Title: Wax esters in a Yellowstone hot spring microbial mat: late morning versus predawn

Cores from the top 5 mm of the Mushroom Spring phototrophic mat in Yellowstone were collected at 11:00 h, when the mat is illuminated and oxygenic photosynthesis is active, and at 03:00 h in darkness, when the mat turns anoxic and fermentation dominates. Wax esters are carbon-storage lipids made chiefly by Roseiflexus and other Chloroflexi in the mat.

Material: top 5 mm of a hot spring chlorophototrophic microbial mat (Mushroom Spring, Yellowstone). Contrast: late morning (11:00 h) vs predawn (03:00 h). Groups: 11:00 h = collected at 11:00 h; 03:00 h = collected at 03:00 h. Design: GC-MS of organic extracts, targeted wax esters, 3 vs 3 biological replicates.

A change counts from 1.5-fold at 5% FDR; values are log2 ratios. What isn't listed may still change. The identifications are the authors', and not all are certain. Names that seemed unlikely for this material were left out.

Of 5 compounds tested, none was higher and 1 lower in “11:00 h” than in “03:00 h”.

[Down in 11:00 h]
WE 31:0: -0.6, 3/3 agree, q=0.05.

The C31 wax ester is lower in late morning than before dawn. Across the full day the wax esters fluctuate with several peaks, so a two-time-point contrast captures only part of that pattern.